**Leaf metabolites of southern Kandelia obovata at -4 °C versus 8 °C (positive mode)**

Seedlings of the mangrove Kandelia obovata from the southern Quanzhou (Fujian) population were cooled stepwise in incubators from 8 °C to a freezing -4 °C. This comparison contrasts leaves at the freezing stage with leaves at 8 °C. The study reports that this population did not resume growth after the freeze.

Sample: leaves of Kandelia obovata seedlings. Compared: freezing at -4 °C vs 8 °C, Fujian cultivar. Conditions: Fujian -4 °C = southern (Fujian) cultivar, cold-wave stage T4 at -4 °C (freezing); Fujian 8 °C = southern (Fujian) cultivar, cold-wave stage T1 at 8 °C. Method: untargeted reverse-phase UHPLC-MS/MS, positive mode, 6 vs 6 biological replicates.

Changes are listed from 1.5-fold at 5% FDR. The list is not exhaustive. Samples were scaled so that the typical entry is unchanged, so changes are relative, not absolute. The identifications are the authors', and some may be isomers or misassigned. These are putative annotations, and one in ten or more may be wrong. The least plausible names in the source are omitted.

Of 52 compounds compared, 3 were higher and 3 lower in “Fujian -4 °C” than in “Fujian 8 °C”.

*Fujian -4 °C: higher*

| Molecule | Fold | Same direction in |
| --- | --- | --- |
| GABA | 5.9-fold | 6/6 |
| Methionine sulfoxide | 2.2-fold | 6/6 |
| LPE 16:0 | 2-fold | 6/6 |

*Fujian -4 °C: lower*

| Molecule | Fold | Same direction in |
| --- | --- | --- |
| Aspartic acid | 5.3-fold | 6/6 |
| Glutamic acid | 2.8-fold | 6/6 |
| Tyrosine | 1.5-fold | 6/6 |

GABA rises about 6-fold and methionine sulfoxide, an oxidized form of methionine, about 2-fold. Aspartic and glutamic acid fall. Much of this shift is already visible at 0 °C, before the leaves are frozen.